**TG 16:1_33:2**

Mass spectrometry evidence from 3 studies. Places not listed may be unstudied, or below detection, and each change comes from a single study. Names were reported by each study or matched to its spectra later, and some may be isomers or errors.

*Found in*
breast cancer cell lines (Homo sapiens)	1 study
EO771 cells (Mus musculus)	1 study
blubber (Tursiops truncatus)	1 study

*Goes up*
palmitoleic acid (5 µM, 2 days) vs DMSO [mouse EO771 breast cancer cells]: 13× (n=3)